Title: Metabolites detected in chicken cecal contents by negative-mode LC-MS/MS (1 to 147 of 294)

Cecal contents were collected from chickens before and after heat stress and surveyed by negative-ion LC-MS/MS. The paired ceca are blind pouches of the hindgut that hold a dense bacterial community, which ferments feed residues that escape digestion in the small intestine. Their contents therefore mix feed-derived compounds, host secretions such as bile, and microbial products. The names reported across all samples are listed together, without amounts.

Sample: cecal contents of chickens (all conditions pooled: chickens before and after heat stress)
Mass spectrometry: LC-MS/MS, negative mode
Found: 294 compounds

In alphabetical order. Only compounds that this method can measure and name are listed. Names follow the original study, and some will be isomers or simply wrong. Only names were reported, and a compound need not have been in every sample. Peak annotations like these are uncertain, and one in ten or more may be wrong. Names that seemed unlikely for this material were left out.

1,5-Anhydroglucitol
1-Methylnicotinamide
1-Methylxanthine
10-Hydroxystearic acid
12,13-DiHOME
12-Ketolithocholic acid
13-HODE
2-Hydroxy-3-methylbutyric acid
2-Hydroxybutyric acid
2-Hydroxyglutaric acid
2-Hydroxyisobutyric acid
2-Hydroxyisocaproic acid
2-Isopropylmalic acid
2-Oxoglutaric acid
2-Phosphoglyceric acid
3,4-Dihydroxyphenylacetic acid
3,7-Dihydroxy-12-oxocholanoic acid
3-(3-Hydroxyphenyl)propanoic acid
3-Hydroxy-3-methylglutaric acid
3-Hydroxyanthranilic acid
3-Hydroxybutyric acid
3-Hydroxyisobutyric acid
3-Hydroxyisovaleric acid
3-Hydroxymyristic acid
3-Hydroxyphenylacetic acid
3-Hydroxypropionic acid
3-Methylxanthine
3-Phosphoglyceric acid
3-Ureidopropionic acid
4-Hydroxybenzoic acid
4-Hydroxyphenylacetic acid
4-Pyridoxic acid
5-Methyluridine
7-Ketodeoxycholic acid
7-Ketolithocholic acid
9,10-DiHOME
9-HODE
Aconitic acid
Adenine
Adipic acid
Ala-Ala
Ala-Asn
Ala-Gln
Ala-Glu
Ala-His
Ala-Ile
Ala-Leu
Ala-Lys
Ala-Met
Ala-Ser
Ala-Tyr
Alanine
Allantoin
AMP
Arabitol
Arachidonic acid
Arginine
Asn-Ala
Asn-Arg
Asn-Asp
Asn-Gln
Asn-Glu
Asn-Gly
Asn-Lys
Asn-Phe
Asn-Pro
Asn-Tyr
Asn-Val
Asp-Glu
Asp-Gly
Asp-Leu
Asp-Lys
Asp-Val
Asparagine
Aspartic acid
Azelaic acid
Benzoic acid
Butyric acid
Caffeic acid
Carnitine
Carnosine
Chenodeoxycholic acid
Cholic acid
Citric acid
Citrulline
CMP
Creatine
Cys-Pro
Cystathionine
Cystine
Daidzein
dAMP
dCMP
Deoxycholic acid
Deoxyguanosine
Deoxyuridine
dGMP
Dihydrocaffeic acid
Dihydrodaidzein
Dihydroferulic acid
Dihydrouridine
Equol
FA 16:1
FA 18:2
FA 20:1
FA 20:2
FA 20:4
FA 22:4
Ferulic acid
Fructose
Fructose 6-phosphate
Galactose
Galacturonic acid
gamma-Glu-Ala
gamma-Glu-Gln
gamma-Glu-Ile
gamma-Glu-Met
gamma-Glu-Val
Gln-Asn
Gln-Gln
Gln-His
Gln-Leu
Gln-Pro
Glu-Ala
Glu-Gln
Glu-Leu
Glu-Thr
Glu-Tyr
Glu-Val
Gluconic acid
Glucose
Glucose 6-phosphate
Glucuronic acid
Glutamic acid
Glutamine
Glutaric acid
Glutathione
Gly-Gly
Gly-His
Gly-Leu
Gly-Pro
Gly-Val
Glyceric acid
Glycerol 2-phosphate
Glycerol 3-phosphate
Glycerophosphoinositol
Glycine

Several hallmarks of bacterial fermentation are present, including the short-chain fatty acids butyric, propionic and isobutyric acid, secondary bile acids such as deoxycholic acid and keto-bile acids, and meso-2,6-diaminopimelic acid from bacterial cell walls. Soy-derived compounds also appear: the oligosaccharides raffinose and stachyose, daidzein, and its bacterial metabolites dihydrodaidzein and equol. Many dipeptides are listed, and for those built from isomeric residues such as leucine and isoleucine the exact assignment is less certain than for single metabolites.